## TG 48:4

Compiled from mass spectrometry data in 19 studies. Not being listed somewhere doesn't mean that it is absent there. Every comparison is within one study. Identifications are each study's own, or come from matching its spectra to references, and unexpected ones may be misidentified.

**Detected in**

blood plasma (Homo sapiens)  4 studies
blood serum (Homo sapiens)  3 studies
young adult (Caenorhabditis elegans)  1 study
cultured cells (Chaetoceros tenuissimus)  1 study
blood (Homo sapiens)  1 study
heart left ventricle (Homo sapiens)  1 study
breast milk (Homo sapiens)  1 study
esophageal squamous cell carcinoma cells (Homo sapiens)  1 study
OVCAR-8 cells (Homo sapiens)  1 study
gastrocnemius muscle (Mus musculus)  1 study
liver (Mus musculus)  1 study
heart (Mus musculus)  1 study
blood plasma (Mus musculus)  1 study
brown adipose tissue (Mus musculus)  1 study
ocean water column (microbial community)  1 study

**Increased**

liver of female mice fed a high-fat, high-fructose, cholesterol-rich diet; hepatocyte PGC-1α4 overexpression vs Alb-Cre control, females on MASLD diet: 3.6× (n=10)
liver of male mice fed a high-fat, high-fructose, cholesterol-rich diet; hepatocyte PGC-1α4 overexpression vs Alb-Cre control, males on MASLD diet: 4.3× (n=11)
human OVCAR-8 ovarian carcinoma cells; MMD knockout (empty vector) vs non-targeting control: 1.6× (n=3)
human OVCAR-8 ovarian carcinoma cells; MBOAT7 sgRNA vs non-targeting sgRNA, both with empty vector: 1.9× (n=3)
human OVCAR-8 ovarian carcinoma cells; MBOAT7 sgRNA vs non-targeting sgRNA, both with MMD overexpression: 2.9× (n=3)
human OVCAR-8 ovarian carcinoma cells; MBOAT7 sgRNA vs non-targeting sgRNA, both in non-targeting control background: 1.9× (n=3)

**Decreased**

human OVCAR-8 ovarian carcinoma cells; MMD re-expression vs empty vector, both in MMD knockout: 7.8× (n=3)
human OVCAR-8 ovarian carcinoma cells; MMD overexpression vs empty vector, both with non-targeting sgRNA: 3.5× (n=3)